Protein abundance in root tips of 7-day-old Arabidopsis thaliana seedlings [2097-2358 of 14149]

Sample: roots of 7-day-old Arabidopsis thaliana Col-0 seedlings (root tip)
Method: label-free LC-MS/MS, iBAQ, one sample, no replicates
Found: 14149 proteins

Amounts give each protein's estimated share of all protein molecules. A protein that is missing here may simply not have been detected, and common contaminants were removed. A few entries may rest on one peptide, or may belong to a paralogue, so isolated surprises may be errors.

At1g03350 BSD domain-containing protein [75 ppm]
VLN3 Villin-3 [75 ppm]
At3g18240 Small ribosomal subunit protein mS35 mitochondrial conserved domain-containing protein [75 ppm]
GRXS15 Monothiol glutaredoxin-S15, mitochondrial [75 ppm]
At1g08370 mRNA-decapping enzyme-like protein [75 ppm]
PER26 Probable peroxidase 26 [75 ppm]
At2g02050 NADH dehydrogenase [ubiquinone] 1 beta subcomplex subunit 7 [75 ppm]
U2AF35A Splicing factor U2af small subunit A [75 ppm]
ATG8A Autophagy-related protein 8a [75 ppm]
At3g52470 (thale cress) hypothetical protein [75 ppm]
At1g30700 Berberine bridge enzyme-like 8 [75 ppm]
At2g39080 Uncharacterized protein At2g39080 [75 ppm]
At2g37230 Large ribosomal subunit protein mL102 (rPPR5) [74 ppm]
APUM24 Pumilio homolog 24 [74 ppm]
AT4G14420 [74 ppm]
RANGAP2 RAN GTPase-activating protein 2 [74 ppm]
UBA2 Ubiquitin-activating enzyme E1 2 [74 ppm]
CYP21-4 Peptidyl-prolyl cis-trans isomerase CYP21-4 [74 ppm]
XTH18 Probable xyloglucan endotransglucosylase/hydrolase protein 18 [74 ppm]
GGH1 Gamma-glutamyl hydrolase 1 [74 ppm]
APT3 Adenine phosphoribosyltransferase 3 [74 ppm]
At4g16380 Heavy metal transport/detoxification superfamily protein [74 ppm]
URH1 Uridine nucleosidase 1 [74 ppm]
AT5G51400 [74 ppm]
At1g07360 Zinc finger CCCH domain-containing protein 4 [74 ppm]
UGGT UDP-glucose:glycoprotein glucosyltransferase [74 ppm]
PRMT14 Probable histone-arginine methyltransferase 1.4 [74 ppm]
ND1 NADH-ubiquinone oxidoreductase chain 1 [74 ppm]
At1g18720 At1g18720/F6A14_17 [73 ppm]
At1g07830 Large ribosomal subunit protein uL29m [73 ppm]
NSH3 Nucleoside hydrolase 3 [73 ppm]
At3g12370 Large ribosomal subunit protein uL10c [73 ppm]
CBC2 Serine/threonine-protein kinase 52 [73 ppm]
At5g42250 Alcohol dehydrogenase-like 7 [73 ppm]
TIP2-3 Aquaporin TIP2-3 [73 ppm]
DBP Remorin [73 ppm]
CLC-A Chloride channel protein CLC-a [73 ppm]
SBP2 Selenium-binding protein 2 [73 ppm]
At4g02290 Endoglucanase 17 [73 ppm]
At1g61730 Probable transcription factor At1g61730 [73 ppm]
THA2 Probable low-specificity L-threonine aldolase 2 [73 ppm]
ECT4 YTH domain-containing protein ECT4 [72 ppm]
At3g50520 Phosphoglycerate mutase-like protein 4 [72 ppm]
PRS5 Ribose-phosphate pyrophosphokinase 5, chloroplastic [72 ppm]
At5g58490 NAD-dependent epimerase/dehydratase domain-containing protein [72 ppm]
At3g18760 Translation elongation factor EF1B/ribosomal protein S6 family protein [72 ppm]
IMPA3 Importin subunit alpha-3 [72 ppm]
JAR1 Jasmonoyl--L-amino acid synthetase JAR1 [72 ppm]
At4g31460 Large ribosomal subunit protein bL28m [72 ppm]
At4g01897 At4g01897 [72 ppm]
SYP22 Syntaxin-22 [72 ppm]
TOM20-3 Mitochondrial import receptor subunit TOM20-3 [72 ppm]
RPS15D Small ribosomal subunit protein uS19x [72 ppm]
AOC3 Allene oxide cyclase 3, chloroplastic [72 ppm]
FLA15 Fasciclin-like arabinogalactan protein 15 [72 ppm]
PRMT12 Probable protein arginine N-methyltransferase 1.2 [72 ppm]
At5g60460 Protein transport protein Sec61 subunit beta [72 ppm]
WDL5 Protein WVD2-like 5 [72 ppm]
UBC7 Ubiquitin-conjugating enzyme E2 7 [72 ppm]
AT5G63620 [72 ppm]
CUL1 Cullin-1 [72 ppm]
TOL1 TOM1-like protein 1 [72 ppm]
At4g33640 Costars family protein At4g33640 [71 ppm]
At2g20930 AT2G20930 protein [71 ppm]
CDKA-1 Cyclin-dependent kinase A-1 [71 ppm]
DRP3A Dynamin-related protein 3A [71 ppm]
IMDH3 3-isopropylmalate dehydrogenase 3, chloroplastic [71 ppm]
At1g21080 At1g21080/T22I11_9 [71 ppm]
EPSIN1 Clathrin interactor EPSIN 1 [71 ppm]
At5g17000 2-alkenal reductase [NAD(P)(+)] [71 ppm]
At2g03640 At2g03640 [71 ppm]
WDR12 Ribosome biogenesis protein WDR12 homolog [71 ppm]
At4g06744 Uncharacterized protein At4g06744 [71 ppm]
UBP1B Oligouridylate-binding protein 1B [71 ppm]
GSTZ1 Glutathione S-transferase Z1 [71 ppm]
BCAT4 Methionine aminotransferase BCAT4 [70 ppm]
At5g48020 2-oxoglutarate (2OG) and Fe(II)-dependent oxygenase superfamily protein [70 ppm]
At2g40600 Appr-1-p processing enzyme family protein [70 ppm]
AT5G54370 [70 ppm]
NAS2 Nicotianamine synthase 2 [70 ppm]
At5g19370 Rhodanese-like/PpiC domain-containing protein 12, chloroplastic [70 ppm]
AT5G65760 [70 ppm]
EBP2 Probable rRNA-processing protein EBP2 homolog [70 ppm]
HTD1 Protein HEAT STRESS TOLERANT DWD 1 [70 ppm]
At3g12130 Zinc finger CCCH domain-containing protein 36 [70 ppm]
SCPL11 Serine carboxypeptidase-like 11 [70 ppm]
PVA12 Vesicle-associated protein 1-2 [70 ppm]
At5g07870 HXXXD-type acyl-transferase family protein [70 ppm]
BGAL5 Beta-galactosidase 5 [70 ppm]
GLO5 Glycolate oxidase 3 [70 ppm]
UXS4 UDP-glucuronic acid decarboxylase 4 [70 ppm]
AHA3 ATPase 3, plasma membrane-type [70 ppm]
MSR2 Protein MANNAN SYNTHESIS-RELATED 2 [70 ppm]
DJ1E DJ-1 protein homolog E [70 ppm]
PEX14 Peroxisomal membrane protein PEX14 [70 ppm]
Mge1 GrpE protein homolog 1, mitochondrial [70 ppm]
HAT Zinc finger BED domain-containing protein DAYSLEEPER [70 ppm]
At3g13410 2-C-methyl-D-erythritol 4-phosphate cytidylyltransferase [70 ppm]
At4g05400 At4g05400 [69 ppm]
CLMP1 Protein CLMP1 [69 ppm]
LAC3 Laccase-3 [69 ppm]
SDR3b Short-chain dehydrogenase reductase 3b [69 ppm]
RNS2 Ribonuclease 2 [69 ppm]
RPS17D Small ribosomal subunit protein eS17w [69 ppm]
ALKBH10B RNA demethylase ALKBH10B [69 ppm]
At2g34300 Probable methyltransferase PMT25 [69 ppm]
G6PD5 Glucose-6-phosphate 1-dehydrogenase 5, cytoplasmic [69 ppm]
ECA4 Calcium-transporting ATPase 4, endoplasmic reticulum-type [69 ppm]
NPC3 Non-specific phospholipase C3 [69 ppm]
DCD Bifunctional D-cysteine desulfhydrase/1-aminocyclopropane-1-carboxylate deaminase, mitochondrial [69 ppm]
EIF4E1 Eukaryotic translation initiation factor 4E-1 [69 ppm]
TOM7-1 Mitochondrial import receptor subunit TOM7-1 [69 ppm]
TIC40 Protein TIC 40, chloroplastic [69 ppm]
At1g70650 Uncharacterized protein [69 ppm]
FTSH11 ATP-dependent zinc metalloprotease FTSH 11, chloroplastic/mitochondrial [69 ppm]
FPGS1 Folylpolyglutamate synthase [69 ppm]
AIR12 Auxin-induced in root cultures protein 12 [69 ppm]
TIM10 Mitochondrial import inner membrane translocase subunit TIM10 [69 ppm]
VHA-a2 V-type proton ATPase subunit a2 [69 ppm]
At5g24840 tRNA (guanine-N(7)-)-methyltransferase [68 ppm]
CYP71A16 Cytochrome P450 71A16 [68 ppm]
At3g13060 YTH domain-containing family protein [68 ppm]
AT4G10750 [68 ppm]
MSI2 WD-40 repeat-containing protein MSI2 [68 ppm]
CSY3 Citrate synthase 3, peroxisomal [68 ppm]
AAK6 Adenylate kinase isoenzyme 6 homolog [68 ppm]
GAMMA-ADR AP-1 complex subunit gamma-1 [68 ppm]
At4g26870 Aspartate--tRNA ligase 1, cytoplasmic [68 ppm]
At1g75300 At1g75300 [68 ppm]
ISU1 Iron-sulfur cluster assembly protein 1 [68 ppm]
AMT1-3 Ammonium transporter 1 member 3 [68 ppm]
MTX1 Mitochondrial outer membrane import complex protein METAXIN [68 ppm]
APK1 Adenylyl-sulfate kinase 1, chloroplastic [68 ppm]
At5g14240 Uncharacterized protein At5g14240 [68 ppm]
AGO1 Protein argonaute 1 [68 ppm]
GGP3 Gamma-glutamyl peptidase 3 [68 ppm]
MPK8 Mitogen-activated protein kinase 8 [67 ppm]
TMN2 Transmembrane 9 superfamily member 2 [67 ppm]
BOLA4 Protein BOLA4, chloroplastic/mitochondrial [67 ppm]
PP2AA3 Serine/threonine-protein phosphatase 2A 65 kDa regulatory subunit A gamma isoform [67 ppm]
XTH14 Xyloglucan endotransglucosylase/hydrolase protein 14 [67 ppm]
PAPP5 Serine/threonine-protein phosphatase 5 [67 ppm]
At5g12110 Elongation factor 1-beta 1 [67 ppm]
At5g14540 AT5G14540 protein [67 ppm]
VPS26B Vacuolar protein sorting-associated protein 26B [67 ppm]
At3g23325 Uncharacterized protein At3g23325 [67 ppm]
AVPL1 Pyrophosphate-energized membrane proton pump 2 [67 ppm]
At4g18440 Adenylosuccinate lyase [67 ppm]
At3g45190 SIT4 phosphatase-associated family protein [67 ppm]
PPR336 Small ribosomal subunit protein mS86 (rPPR1) [67 ppm]
ABA2 Xanthoxin dehydrogenase [67 ppm]
At4g32605 AT4G32605 protein [67 ppm]
At3g51000 soluble epoxide hydrolase [66 ppm]
AT5G45500 [66 ppm]
At1g77670 At1g77670 [66 ppm]
CYN Cyanate hydratase [66 ppm]
PAP12 Fe(3+)-Zn(2+) purple acid phosphatase 12 [66 ppm]
AT5G57860 [66 ppm]
At4g39680 SAP domain-containing protein [66 ppm]
DEGP9 Protease Do-like 9 [66 ppm]
SOT12 Cytosolic sulfotransferase 12 [66 ppm]
At3g62040 Haloacid dehalogenase-like hydrolase (HAD) superfamily protein [66 ppm]
NRPB9B DNA-directed RNA polymerases II, IV and V subunit 9B [66 ppm]
CYSD2 Bifunctional L-3-cyanoalanine synthase/cysteine synthase D2 [66 ppm]
OPR3 12-oxophytodienoate reductase 3 [66 ppm]
DRP1E Phragmoplastin DRP1E [66 ppm]
At4g29270 Acid phosphatase [66 ppm]
At5g13030 Selenoprotein O [66 ppm]
ACT11 Actin-11 [66 ppm]
RBX1A RING-box protein 1a [66 ppm]
atpA ATP synthase subunit alpha, chloroplastic [66 ppm]
ADF10 Actin-depolymerizing factor 10 [66 ppm]
BSK5 Serine/threonine-protein kinase BSK5 [66 ppm]
AT3G05000 [66 ppm]
At1g30880 Uncharacterized protein [66 ppm]
XBCP3 [65 ppm]
NUP98A Nuclear pore complex protein NUP98A [65 ppm]
P4H1 Prolyl 4-hydroxylase 1 [65 ppm]
CAND1 Cullin-associated NEDD8-dissociated protein 1 [65 ppm]
JAL41 Jacalin-related lectin 41 [65 ppm]
XPO1 Protein EXPORTIN 1A [65 ppm]
APY2 Apyrase 2 [65 ppm]
At3g07568 (thale cress) hypothetical protein [65 ppm]
BETAA-AD Beta-adaptin-like protein A [65 ppm]
At5g27760 (thale cress) hypothetical protein [65 ppm]
LSM6B Sm-like protein LSM36B [65 ppm]
VAMP714 Vesicle-associated membrane protein 714 [65 ppm]
At1g66250 Glucan endo-1,3-beta-glucosidase 2 [65 ppm]
At1g33490 E3 ubiquitin-protein ligase [65 ppm]
At4g16180 Uncharacterized protein [65 ppm]
PRA1B6 PRA1 family protein B6 [65 ppm]
At3g13160 Small ribosomal subunit protein mS79 (rPPR3b) [65 ppm]
RE Protein RETICULATA, chloroplastic [65 ppm]
BAHD1 BAHD acyltransferase At5g47980 [65 ppm]
MAP70.1 Microtubule-associated protein 70-1 [65 ppm]
SAD2 Importin beta-like SAD2 [65 ppm]
PUR7 Phosphoribosylaminoimidazole-succinocarboxamide synthase, chloroplastic [65 ppm]
SCE1 SUMO-conjugating enzyme SCE1 [65 ppm]
JAL16 Jacalin-related lectin 16 [65 ppm]
TBL38 [65 ppm]
RPS16-2 Small ribosomal subunit protein bS16m/bS16c [65 ppm]
At5g39590 (thale cress) hypothetical protein [64 ppm]
HP30-1 Chloroplastic import inner membrane translocase subunit HP30-1 [64 ppm]
MET1 Protein MET1, chloroplastic [64 ppm]
XCP1 Cysteine protease XCP1 [64 ppm]
At2g45060 Alanine-tRNA ligase [64 ppm]
CYC1-2 Cytochrome c1 2, heme protein, mitochondrial [64 ppm]
HISN1B ATP phosphoribosyltransferase 2, chloroplastic [64 ppm]
CTL1 Chitinase-like protein 1 [64 ppm]
At5g42770 (thale cress) hypothetical protein [64 ppm]
PVA13 Vesicle-associated protein 1-3 [64 ppm]
At2g39530 CASP-like protein 4D1 [64 ppm]
FAB2 Stearoyl-[acyl-carrier-protein] 9-desaturase 7, chloroplastic [64 ppm]
MSRB3 Peptide methionine sulfoxide reductase B3 [64 ppm]
At4g28480 DNAJ heat shock family protein [64 ppm]
VAMP713 Vesicle-associated membrane protein 713 [64 ppm]
FAD2 Delta(12)-fatty-acid desaturase [63 ppm]
UPP Uracil phosphoribosyltransferase, chloroplastic [63 ppm]
EXPA14 Expansin-A14 [63 ppm]
HLP Large ribosomal subunit protein uL14mz [63 ppm]
RH51 DEAD-box ATP-dependent RNA helicase 51 [63 ppm]
ERF1-1 Eukaryotic peptide chain release factor subunit 1-1 [63 ppm]
SEC8 Exocyst complex component SEC8 [63 ppm]
UPF1 Regulator of nonsense transcripts 1 homolog [63 ppm]
VSR7 Vacuolar-sorting receptor 7 [63 ppm]
GAPCP2 Glyceraldehyde-3-phosphate dehydrogenase GAPCP2, chloroplastic [63 ppm]
At3g21400 Dynein beta chain, ciliary protein [63 ppm]
At1g64950 Cytochrome P450 [63 ppm]
AT3G62840 [63 ppm]
CAND7 Protein CANDIDATE G-PROTEIN COUPLED RECEPTOR 7 [63 ppm]
At3g07470 DUF538 family protein [63 ppm]
CXE12 Probable carboxylesterase 12 [63 ppm]
EIF(ISO)4G2 Eukaryotic translation initiation factor isoform 4G-2 [63 ppm]
At4g32930 Uncharacterized protein [63 ppm]
CESA3 Cellulose synthase A catalytic subunit 3 [UDP-forming] [63 ppm]
SC35 Serine/arginine-rich splicing factor SC35 [63 ppm]
AGD9 Probable ADP-ribosylation factor GTPase-activating protein AGD9 [63 ppm]
At3g60440 Phosphoglycerate mutase family protein [63 ppm]
SRC2 Protein SRC2 homolog [63 ppm]
SYP71 Syntaxin-71 [63 ppm]
TOPP2 Serine/threonine-protein phosphatase PP1 isozyme 2 [63 ppm]
At3g21600 Senescence/dehydration-associated protein-like protein [63 ppm]
NIFU4 NifU-like protein 4, mitochondrial [63 ppm]
At5g01010 Uncharacterized protein At5g01010 [62 ppm]
SUMO2 Small ubiquitin-related modifier 2 [62 ppm]
PDR2 Probable manganese-transporting ATPase PDR2 [62 ppm]
PUMP5 Mitochondrial uncoupling protein 5 [62 ppm]
RBP47B' Polyadenylate-binding protein RBP47B' [62 ppm]
UXS5 UDP-glucuronic acid decarboxylase 5 [62 ppm]
At5g60530 Late embryogenesis abundant (LEA) protein-like protein [62 ppm]
ADT5 Arogenate dehydratase 5, chloroplastic [62 ppm]
PYRB Aspartate carbamoyltransferase, chloroplastic [62 ppm]
PDC2 Pyruvate decarboxylase 2 [62 ppm]
CLSC5 Probable methyltransferase At1g29790 [62 ppm]
HEMC Porphobilinogen deaminase, chloroplastic [62 ppm]
BRO1 Vacuolar-sorting protein BRO1 [62 ppm]
At1g08160 Uncharacterized protein At1g08160 [62 ppm]
At3g61260 Uncharacterized protein At3g61260 [62 ppm]
TBL39 Protein trichome birefringence-like 39 [62 ppm]
XK2 Xylulose kinase 2 [62 ppm]
AP2M AP-2 complex subunit mu [62 ppm]
CSN1 COP9 signalosome complex subunit 1 [62 ppm]